Metabolites in human T cells expanded from blood mononuclear cells in control medium (negative-ion LC-MS)

Human peripheral blood mononuclear cells were activated with anti-CD3/CD28 antibodies and expanded in RPMI 1640 medium with IL-2 and human serum until day 12, which yields mainly T cells. Cell pellets were extracted with cold methanol and profiled by reverse-phase UHPLC-MS/MS in negative ion mode. This mode favours acidic, anionic metabolites such as organic acids, nucleotides and fatty acids.

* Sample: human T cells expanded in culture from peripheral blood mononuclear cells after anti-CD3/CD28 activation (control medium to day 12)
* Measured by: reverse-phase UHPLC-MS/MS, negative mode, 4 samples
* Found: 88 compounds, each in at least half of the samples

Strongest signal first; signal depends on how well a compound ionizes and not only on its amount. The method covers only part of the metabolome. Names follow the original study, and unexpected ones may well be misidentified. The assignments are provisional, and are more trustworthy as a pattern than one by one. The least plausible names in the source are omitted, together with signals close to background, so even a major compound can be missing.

1. Citric acid
2. AMP
3. Glutamic acid
4. UMP
5. Malic acid
6. IMP
7. Aspartic acid
8. UDP-N-acetylglucosamine
9. Glucose 6-phosphate
10. Guanosine
11. ADP
12. Arachidonic acid
13. CMP
14. Isocitric acid
15. Uridine
16. N-Acetylalanine
17. GDP
18. LPC 16:0
19. Dihydroxyacetone phosphate
20. 2-Hydroxyglutaric acid
21. 3-Hydroxy-3-methylglutaric acid
22. Palmitic acid
23. LPE 18:0
24. Stearic acid
25. N-Acetylneuraminic acid
26. N-Acetylaspartic acid
27. FA 20:2
28. Orotic acid
29. CDP-choline
30. GlcCer 18:1;O2/16:0
31. Sedoheptulose 7-phosphate
32. LPC 18:1
33. Adrenic acid
34. FA 20:1
35. N-Acetylglutamic acid
36. 3-Ureidopropionic acid
37. 3-Phosphoglyceric acid
38. Arginine
39. GDP-fucose
40. Glucosamine 6-phosphate
41. EPA
42. 2'-Deoxyinosine
43. Methionine
44. Docosahexaenoic acid
45. FAD
46. UDP-galactose
47. Glycerol 3-phosphate
48. LPE 18:1
49. Threonine
50. Pseudouridine
51. Phosphoenolpyruvic acid
52. UDP
53. LPC 18:2
54. Inositol
55. LPC 20:3
56. Serine
57. PC 18:2_18:2
58. Thymidine
59. FMN
60. Argininosuccinic acid
61. CDP
62. S-Lactoylglutathione
63. Ornithine
64. FA 22:5
65. Deoxyuridine
66. 13-HODE
67. LPC 16:1
68. LPE 22:6
69. Cytidine
70. LPC 14:0
71. LPC 18:0
72. AICAR
73. Folic acid
74. LPC 22:4
75. 5'-Methylthioadenosine
76. ADP-ribose
77. LPE 16:0
78. PS 18:0_18:1
79. PC 16:0_16:1
80. gamma-Glu-Cys
81. Phosphoethanolamine
82. Deoxycytidine
83. LPC 22:6
84. LPC 22:5
85. N-Acetylglucosamine
86. GTP
87. Cys-Gly
88. 2-Hydroxybutyric acid

Citric, malic and glutamic acids rank near the top, alongside the nucleotide monophosphates AMP, UMP and IMP, reflecting active central carbon and nucleotide metabolism in proliferating T cells. The cultures derive from mixed blood mononuclear cells, so they contain both CD4 and CD8 T cells and possibly small numbers of other cell types.